Title: LPC O-16:0

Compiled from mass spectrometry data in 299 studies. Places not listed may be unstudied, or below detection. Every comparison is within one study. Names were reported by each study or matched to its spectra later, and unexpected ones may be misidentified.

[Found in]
* blood serum (Mus musculus)	32 studies
* blood plasma (Homo sapiens)	29 studies
* blood serum (Homo sapiens)	29 studies
* liver (Mus musculus)	18 studies
* blood plasma (Mus musculus)	11 studies
* feces (Mus musculus)	11 studies
* blood serum (Rattus norvegicus)	9 studies
* colon contents (Mus musculus)	7 studies
* brain (Mus musculus)	5 studies
* saliva (Homo sapiens)	4 studies
* blood plasma (Bos taurus)	3 studies
* cecal contents (Mus musculus)	3 studies
* hippocampus (Mus musculus)	3 studies
* heart (Mus musculus)	3 studies
* colon (Mus musculus)	3 studies
* longissimus dorsi muscle (Ovis aries)	3 studies
* blood serum (Ovis aries)	3 studies
* blood plasma (Rattus norvegicus)	3 studies
* liver (Rattus norvegicus)	3 studies
* blood serum (Gallus gallus)	2 studies
* HCT116 cells (Homo sapiens)	2 studies
* liver (Homo sapiens)	2 studies
* skeletal muscle (Homo sapiens)	2 studies
* A549 cells (Homo sapiens)	2 studies
* testis (Mus musculus)	2 studies
* tumor-associated macrophages (Mus musculus)	2 studies
* gastrocnemius muscle (Mus musculus)	2 studies
* RAW264.7 cells (Mus musculus)	2 studies
* kidney (Mus musculus)	2 studies
* blood plasma (Sus scrofa)	2 studies
* blood serum (Sus scrofa)	2 studies
* coral fragment (Acropora digitifera)	1 study
* intestinal contents (Acrossocheilus fasciatus)	1 study
* skin (Anas platyrhynchos)	1 study
* brain (Apis mellifera)	1 study
* liver (Aquarana catesbeiana)	1 study
* coelomic fluid (Azumapecten farreri)	1 study
* liver (Bos grunniens)	1 study
* blood serum (Bos taurus)	1 study
* mammary epithelial cells (Bos taurus)	1 study
* ovary (Canis lupus familiaris)	1 study
* blood serum (Canis lupus familiaris)	1 study
* blood plasma (Canis lupus familiaris)	1 study
* liver (Canis lupus familiaris)	1 study
* lung (Canis lupus familiaris)	1 study
* lung (Canis lupus familiaris with Toxocara canis)	1 study
* semen (Capra hircus)	1 study
* antler tip mesenchyme (Cervus nippon)	1 study
* visceral mass (Corbicula fluminea)	1 study
* sperm (Crassostrea gigas)	1 study
* oocytes (Crassostrea gigas)	1 study
* hindgut (Cyprinus carpio)	1 study
* hindgut (Cyprinus carpio with Aeromonas hydrophila)	1 study
* brain (Eleutheronema tetradactylum)	1 study
* liver (Eleutheronema tetradactylum)	1 study
* hepatopancreas (Eriocheir sinensis)	1 study
* blood plasma (Gallus gallus)	1 study
* blood plasma (Gallus gallus with Mycoplasma synoviae)	1 study
* cecal contents (Gallus gallus)	1 study
* cecum (Gallus gallus)	1 study
* liver (Gallus gallus)	1 study
* peripheral blood mononuclear cells (Homo sapiens)	1 study
* blood (Homo sapiens)	1 study
* HONE-1 cells (Homo sapiens)	1 study
* myometrium (Homo sapiens)	1 study
* colorectal tumor (Homo sapiens)	1 study
* HEK293T cells (Homo sapiens)	1 study
* MDA-MB-231 cells (Homo sapiens)	1 study
* bronchoalveolar lavage fluid (Homo sapiens)	1 study
* heart left ventricle (Homo sapiens)	1 study
* breast cancer xenograft (Homo sapiens with Mus musculus with Gallus gallus)	1 study
* HEK293 cells (Homo sapiens)	1 study
* feces (Homo sapiens)	1 study
* THLE-2 cells (Homo sapiens)	1 study
* NCI-H460 cells (Homo sapiens)	1 study
* HEC-1-B cells (Homo sapiens)	1 study
* left atrial appendage (Homo sapiens)	1 study
* synovial fluid (Homo sapiens)	1 study
* skin fibroblasts (Homo sapiens)	1 study
* N/TERT-1 cells (Homo sapiens)	1 study
* A549 cells (Homo sapiens with Alphainfluenzavirus influenzae)	1 study
* 786-O xenograft tumor (Homo sapiens with Mus musculus)	1 study
* glioma cells (Homo sapiens)	1 study
* kidney (Homo sapiens)	1 study
* biliary organoids (Homo sapiens)	1 study
* gastric cancer cell lines (Homo sapiens)	1 study
* AGS cells (Homo sapiens)	1 study
* H1975 cells (Homo sapiens)	1 study
* blood plasma (Homo sapiens with Trypanosoma brucei)	1 study
* meningioma (Homo sapiens)	1 study
* blood plasma (Homo sapiens with Plasmodium falciparum)	1 study
* semen (Homo sapiens)	1 study
* THP-1 macrophages (Homo sapiens)	1 study
* pancreatic islets (Homo sapiens)	1 study
* nasal mucus (Homo sapiens)	1 study
* H9 embryonic stem cells (Homo sapiens)	1 study
* colorectum (Homo sapiens)	1 study
* cerebral cortex (Homo sapiens)	1 study
* PANC-1 cells (Homo sapiens)	1 study
* SW1990 cells (Homo sapiens)	1 study
* anterior insular cortex (Macaca fascicularis)	1 study
* parietal cortex (Macaca fascicularis)	1 study
* primary visual cortex (Macaca fascicularis)	1 study
* intestinal contents (Micropterus salmoides)	1 study
* bone marrow mesenchymal stromal cells (Mus musculus)	1 study
* embryonic fibroblasts (Mus musculus)	1 study
* cecal contents (Mus musculus with Clostridioides difficile)	1 study
* lung (Mus musculus)	1 study
* ileal contents (Mus musculus)	1 study
* enthesis interstitial fluid (Mus musculus)	1 study
* sperm (Mus musculus)	1 study
* oral squamous cell carcinoma (Mus musculus)	1 study
* bone marrow-derived osteoclasts (Mus musculus)	1 study
* hepatocellular carcinoma (Mus musculus)	1 study
* BV-2 cells (Mus musculus)	1 study
* skin wound (Mus musculus)	1 study
* spleen B cells (Mus musculus)	1 study
* 4T1 tumor (Mus musculus)	1 study
* skin (Mus musculus)	1 study
* KPC cells (Mus musculus)	1 study
* MSIE cells (Mus musculus)	1 study
* C2C12 cells (Mus musculus)	1 study
* intestinal contents (Mus musculus)	1 study
* colon contents (Mus musculus with Toxoplasma gondii)	1 study
* stomach (Mus musculus)	1 study
* inner ear (Mus musculus)	1 study
* CD8-positive T cells (Mus musculus)	1 study
* brown adipose tissue (Mus musculus)	1 study
* cerebral cortex (Mus musculus)	1 study
* blood serum (Mus musculus with Babesia microti)	1 study
* colon contents (Mus musculus with Trichinella spiralis)	1 study
* alveolar macrophages (Mus musculus)	1 study
* ovary (Mytilus edulis)	1 study
* testis (Mytilus edulis)	1 study
* longissimus dorsi muscle (Oryctolagus cuniculus)	1 study
* abdominal aorta (Oryctolagus cuniculus)	1 study
* skeletal muscle satellite cells (Ovis aries)	1 study
* left ventricle (Papio anubis)	1 study
* colon (Rattus norvegicus)	1 study
* lung (Rattus norvegicus)	1 study
* feces (Rattus norvegicus)	1 study
* INS-1 cells (Rattus norvegicus)	1 study
* intestine (Seriola dumerili)	1 study
* biceps femoris muscle (Sus scrofa)	1 study
* colon contents (Sus scrofa)	1 study
* backfat (Sus scrofa)	1 study
* jejunum (Sus scrofa)	1 study
* bone marrow adipose tissue (Sus scrofa)	1 study
* mesenteric adipose tissue (Sus scrofa)	1 study
* longissimus dorsi muscle (Sus scrofa)	1 study
* liver (Sus scrofa)	1 study
* ileum (Sus scrofa)	1 study
* semen (Tursiops truncatus)	1 study
* seminal plasma (Tursiops truncatus)	1 study

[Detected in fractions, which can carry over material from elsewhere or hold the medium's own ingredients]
* Huh7 cells, Golgi apparatus (Homo sapiens)	1 study
* gastric cancer organoids, culture medium (Homo sapiens)	1 study

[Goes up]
* abdominal aorta of New Zealand white rabbits | balloon-injury atherosclerosis vs sham operation | 4.9-fold (n=6)
* brain of mice | high-fat diet vs normal diet | 1.6-fold (n=5)
* human primary triple-negative breast cancer patient-derived xenograft tumour tissue | chick CAM engraftment vs ex vivo slice culture, day 9 | 1.6-fold (n=3)
* splenic CD8+ T cells from 8-week-old C57BL/6J mice, cultured in vitro | 24 h activation vs naive (0 h) | 1.7-fold (n=3)
* splenic CD8+ T cells from 8-week-old C57BL/6J mice, cultured in vitro | 48 h activation vs naive (0 h) | 17-fold (n=3)
* splenic CD8+ T cells from 8-week-old C57BL/6J mice, cultured in vitro | 96 h after activation vs naive (0 h) | 9.6-fold (n=3)
* human H9 embryonic stem cells | PRODH knockdown vs scrambled shRNA, primed state | 1.6-fold (n=6)
* liver of young male C57BL/6J mice | modified 30% cellulose fiber diet vs regular diet | 1.6-fold (n=5)
* lung of specific-pathogen-free Beagle puppies | Toxocara canis infection (36 days) vs saline control | 2.1-fold (n=9)
* human meningioma tumour tissue | grade III (anaplastic) vs grade I (benign) meningioma | 2.6-fold (n=6)
* mouse RAW 264.7 macrophage cells | DMXAA (6 h) vs unstimulated | 1.6-fold (n=3)
* mouse RAW 264.7 macrophage cells | DMXAA (16 h) vs unstimulated | 1.8-fold (n=3)

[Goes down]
* human A549 lung carcinoma cells | Newcastle disease virus infection (MOI 3, 24 h) vs mock | 1.5-fold (n=5)
* human A549 lung adenocarcinoma cells | influenza A H1N1 (WSN) infection vs mock | 1.7-fold (n=6)
* human blood plasma | FH-deficient RCC vs no-tumor controls | 4.1-fold (n=10)
* human blood plasma | FH-deficient RCC vs FH-wildtype RCC | 3.7-fold (n=10)
* human blood serum | traumatic intracerebral hemorrhage vs controls | 3.2-fold (n=10)
* serum of adult sepsis patients | carbapenem-susceptible K. pneumoniae sepsis vs culture-negative sepsis | 1.9-fold (n=15)
* serum of adult sepsis patients | carbapenem-resistant K. pneumoniae sepsis vs culture-negative sepsis | 2-fold (n=15)
* serum of Sprague-Dawley rats | forced-swimming fatigue vs normal control | 1.6-fold (n=3)
* serum of adult COVID-19 patients without major comorbidities | fatal vs asymptomatic COVID-19 | 2.3-fold (n=16)
* blood serum of adults | end-stage renal disease vs healthy | 1.6-fold (n=68)
* osteoclasts differentiated with RANKL from mouse bone marrow-derived macrophages | Darapladib vs no inhibitor, both during 5 days of RANKL-induced osteoclast differentiation | 1.9-fold (n=5)
* human Calu-3 lung adenocarcinoma cells | influenza A virus infection (MOI 1, 12 h) vs mock | 1.8-fold (n=4)
* human HCT116 colorectal cancer cells | ECI2 overexpression vs negative control vector | 2-fold (n=3)
* liver of 90-week-old Rhode Island Red hens | mild to moderate hepatic steatosis vs healthy liver | 1.5-fold (n=7)
* liver of 90-week-old Rhode Island Red hens | severe hepatic steatosis vs healthy liver | 1.9-fold (n=7)
* cultured skeletal muscle satellite cells isolated from longissimus dorsi of 1-day-old Hu sheep | insulin adipogenic induction vs uninduced | 3.5-fold (n=6)

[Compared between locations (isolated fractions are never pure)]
* Mus musculus | colonic vs duodenal contents, control mice | 4.1-fold higher (n=6)